**3-Hydroxymargaric acid**

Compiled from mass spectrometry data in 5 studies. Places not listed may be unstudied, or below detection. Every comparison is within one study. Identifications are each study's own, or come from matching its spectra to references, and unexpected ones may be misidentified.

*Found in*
- feces (Homo sapiens): 3 studies
- meconium (Homo sapiens): 1 study
- cecal contents (Mus musculus): 1 study